Glucosinolates detected in whole wild-type Arabidopsis thaliana seedlings by LC-MS

Glucosinolates are sulfur-containing defence compounds of the cabbage family. Damage to the tissue brings them into contact with myrosinase, which breaks them down into toxic isothiocyanates. Wild-type (Col-0) seedlings were grown for 10 days on sucrose-containing MS agar and held for 24 hours on salt-free, sucrose-free medium. Extracts of whole seedlings were analysed by reverse-phase LC-MS in negative mode.

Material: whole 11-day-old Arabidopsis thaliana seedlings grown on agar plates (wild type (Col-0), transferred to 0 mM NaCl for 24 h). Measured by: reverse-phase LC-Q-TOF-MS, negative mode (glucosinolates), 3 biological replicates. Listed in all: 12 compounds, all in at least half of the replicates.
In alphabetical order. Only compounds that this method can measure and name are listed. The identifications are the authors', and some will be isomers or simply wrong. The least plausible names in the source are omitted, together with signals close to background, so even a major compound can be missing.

4-Benzoyloxybutyl glucosinolate
4-Methoxyglucobrassicin
7-Methylthioheptyl glucosinolate
8-Methylsulfinyloctyl glucosinolate
8-Methylthiooctyl glucosinolate
Glucoalyssin
Glucoberteroin
Glucoerucin
Glucohesperin
Glucoiberin
Glucoraphanin
Neoglucobrassicin

Most of the compounds are methionine-derived aliphatic glucosinolates with methylthio or methylsulfinyl side chains of three to eight carbons. The other three are the two methoxylated indole glucosinolates, 4-methoxyglucobrassicin and neoglucobrassicin, and the benzoyloxy glucosinolate 4-benzoyloxybutyl glucosinolate.